# Coniferyl aldehyde

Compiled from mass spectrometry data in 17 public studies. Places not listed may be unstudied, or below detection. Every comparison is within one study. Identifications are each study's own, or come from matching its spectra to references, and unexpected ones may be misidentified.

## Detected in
root (Arabidopsis thaliana)	1 study
whole plant (Arabidopsis thaliana)	1 study
mesophyll cells (Brassica napus)	1 study
root (Brassica rapa)	1 study
inflorescence (Cannabis sativa)	1 study
seed (Chenopodium quinoa)	1 study
pistil (Clematis)	1 study
xylem (Dalbergia odorifera)	1 study
root (Nicotiana tabacum)	1 study
grain (Oryza sativa)	1 study
leaf sheath (Oryza sativa)	1 study
leaf (Piper sarmentosum)	1 study
flower (Piper sarmentosum)	1 study
fruit (Piper sarmentosum)	1 study
root (Piper sarmentosum)	1 study
stem (Piper sarmentosum)	1 study
leaf (Populus deltoides)	1 study
phloem (Populus deltoides)	1 study
xylem fibers (Populus tremula)	1 study
xylem ray cells (Populus tremula)	1 study
root (Sorghum bicolor)	1 study
ear (Triticum aestivum)	1 study
leaf (Triticum aestivum)	1 study